== TG 58:10 ==

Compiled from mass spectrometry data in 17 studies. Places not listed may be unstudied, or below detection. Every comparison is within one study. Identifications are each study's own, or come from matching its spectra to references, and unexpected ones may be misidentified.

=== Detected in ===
- blood plasma (Homo sapiens): 4 studies
- young adult (Caenorhabditis elegans): 1 study
- cultured cells (Emiliania huxleyi): 1 study
- blood plasma (Gadus morhua): 1 study
- breast milk (Homo sapiens): 1 study
- blood serum (Homo sapiens): 1 study
- esophageal squamous cell carcinoma cells (Homo sapiens): 1 study
- OVCAR-8 cells (Homo sapiens): 1 study
- gastrocnemius muscle (Mus musculus): 1 study
- heart (Mus musculus): 1 study
- blood plasma (Mus musculus): 1 study
- liver (Mus musculus): 1 study
- ovary (Mytilus edulis): 1 study
- testis (Mytilus edulis): 1 study
- ocean water column (microbial community): 1 study

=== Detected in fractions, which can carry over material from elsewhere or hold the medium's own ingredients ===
- liver, microsomes (Gadus morhua): 1 study
- brain, synaptic junctions (Mus musculus): 1 study

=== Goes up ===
- high-fat diet vs chow, ob/ob — blood plasma of male C57BL/6J background mice — 5× (n=7)
- Taz knockout vs wild type, both on control chow — heart of mice — 4.9× (n=6)

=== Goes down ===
- ob/ob vs wild type, both on chow diet — blood plasma of male C57BL/6J background mice — 6.1× (n=7)
- MMD re-expression vs empty vector, both in MMD knockout — human OVCAR-8 ovarian carcinoma cells — 3× (n=3)
- MMD overexpression vs empty vector, both with non-targeting sgRNA — human OVCAR-8 ovarian carcinoma cells — 1.8× (n=3)

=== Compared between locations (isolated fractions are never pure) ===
- ovary vs testis — Mytilus edulis — 1.6× higher (n=43)